Bile acids in feces of people with rectal cancer before radiotherapy

Stool was collected one to two weeks before radiotherapy from people with rectal cancer undergoing total neoadjuvant therapy, which combines chemotherapy and radiotherapy before surgery. Bile acids were measured by targeted LC-MS/MS. Primary bile acids such as cholic and chenodeoxycholic acid are made in the liver and secreted as glycine or taurine conjugates. Gut bacteria remove the conjugate and convert primary bile acids into secondary ones such as deoxycholic and lithocholic acid.

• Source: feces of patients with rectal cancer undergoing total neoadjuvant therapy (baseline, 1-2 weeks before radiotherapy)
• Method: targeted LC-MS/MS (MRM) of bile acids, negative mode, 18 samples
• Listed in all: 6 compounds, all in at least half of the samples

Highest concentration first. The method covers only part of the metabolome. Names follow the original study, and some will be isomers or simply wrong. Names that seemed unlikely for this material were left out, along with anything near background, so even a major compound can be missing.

rank	compound	seen in
1	Deoxycholic acid	18/18
2	Chenodeoxycholic acid	17/18
3	Lithocholic acid	17/18
4	Cholic acid	18/18
5	Glycochenodeoxycholic acid	13/18
6	Glycodeoxycholic acid	12/18

The secondary bile acids deoxycholic and lithocholic acid rank near the top alongside chenodeoxycholic acid. The glycine-conjugated forms rank far lower, which fits extensive bacterial deconjugation in the colon. Only part of the targeted bile acid panel is listed.